Title: Small molecules in Aglianico red wines from Campania, negative-ion LC-MS

Young Aglianico wines from the 2016 vintage were collected from wineries in Campania. They were fermented in stainless steel, sampled before malolactic fermentation and never in contact with oak. The wines were diluted and filtered, then profiled by reversed-phase liquid chromatography with negative-mode electrospray mass spectrometry in a single analytical batch with wines of ten other Italian cultivars.

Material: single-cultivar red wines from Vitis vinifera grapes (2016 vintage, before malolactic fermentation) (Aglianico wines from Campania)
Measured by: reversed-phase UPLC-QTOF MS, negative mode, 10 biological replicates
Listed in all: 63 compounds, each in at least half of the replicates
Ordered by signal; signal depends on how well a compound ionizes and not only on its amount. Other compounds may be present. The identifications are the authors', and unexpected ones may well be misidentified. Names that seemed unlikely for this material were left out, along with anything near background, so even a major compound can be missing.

rank	molecule	seen_in
1	Catechin	10/10
2	Epicatechin	10/10
3	Procyanidin B1	10/10
4	Tartaric acid	10/10
5	Procyanidin B2	10/10
6	Ethyl gallate	10/10
7	Indolelactic acid glucoside	10/10
8	Quercetin	10/10
9	Myricetin	10/10
10	cis-Piceid	10/10
11	Quercetin 3-O-glucuronide	10/10
12	Procyanidin B3	10/10
13	Procyanidin B4	10/10
14	Proanthocyanidin dimer (catechin-gallocatechin)	10/10
15	Syringetin 3-glucoside	10/10
16	Procyanidin B trimer	10/10
17	Gallocatechin	10/10
18	Ethyl caffeate	10/10
19	trans-Coutaric acid	10/10
20	Myricetin 3-glucoside	9/10
21	Ellagic acid	10/10
22	trans-Piceid	9/10
23	Laricitrin 3-O-glucoside	10/10
24	Procyanidin B2 4beta-sulfonate	10/10
25	Epicatechin 4beta-sulfonate	10/10
26	Caftaric acid	10/10
27	Caffeic acid	10/10
28	Epigallocatechin	10/10
29	Pantetheine sulfonate	10/10
30	Laricitrin	10/10
31	Kaempferol	10/10
32	cis-Resveratrol	10/10
33	Isorhamnetin	10/10
34	Indolelactic acid	10/10
35	Proanthocyanidin B trimer (gallocatechin-catechin-catechin)	10/10
36	Procyanidin dimer gallate	8/10
37	Dihydrokaempferol	10/10
38	Fertaric acid	10/10
39	Prodelphinidin dimer (gallocatechin-gallocatechin)	10/10
40	Myricetin 3-O-glucuronide	10/10
41	Procyanidin B tetramer	10/10
42	Procyanidin A2	10/10
43	Pantothenic acid	10/10
44	Syringetin	10/10
45	Gallic acid	10/10
46	Proanthocyanidin 4beta-sulfonate (catechin-gallocatechin)	10/10
47	Tryptophol 2-sulfonate	10/10
48	cis-Coutaric acid	10/10
49	Procyanidin trimer gallate	10/10
50	Isoquercitrin	9/10
51	Caftaric acid sulfonate	10/10
52	Indolelactic acid glucoside 2-sulfonate	10/10
53	Epigallocatechin 4beta-sulfonate	10/10
54	Proanthocyanidin B tetramer (gallocatechin-catechin-catechin-catechin)	10/10
55	Astragalin	10/10
56	Dihydroquercetin rhamnoside	10/10
57	Prodelphinidin 4beta-sulfonate (gallocatechin-gallocatechin)	9/10
58	Kaempferol 3-glucuronide	10/10
59	Abscisic acid	10/10
60	Isorhamnetin 3-O-glucoside	9/10
61	Epicatechin gallate	7/10
62	Glutathione	6/10
63	Hyperoside	5/10

Monomeric flavan-3-ols (catechin, epicatechin) and B-type procyanidin dimers lead the list, with tartaric acid, the main grape acid, close behind. Flavonol aglycones and glycosides, hydroxycinnamoyl-tartaric esters, stilbene glucosides (piceids) and several SO2-derived 4β-sulfonated flavanols follow. Signal strength in electrospray depends on how easily each compound ionizes, so the order is only a rough guide to actual concentrations.